Title: SPB 16:0;O2

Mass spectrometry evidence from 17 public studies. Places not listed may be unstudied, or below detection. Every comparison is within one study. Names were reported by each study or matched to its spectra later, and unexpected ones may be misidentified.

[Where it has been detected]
feces (Mus musculus) [3 studies]
feces (Homo sapiens) [2 studies]
feces (Rattus norvegicus) [2 studies]
inflorescence (Cannabis sativa) [1 study]
blood plasma (Homo sapiens) [1 study]
promastigotes (Leishmania donovani) [1 study]
intestinal contents (Mus musculus) [1 study]
liver (Mus musculus) [1 study]
colon contents (Mus musculus) [1 study]
blood serum (Mus musculus) [1 study]
skin (Mus musculus) [1 study]
cecal content (Rattus norvegicus) [1 study]
colon contents (Sus scrofa) [1 study]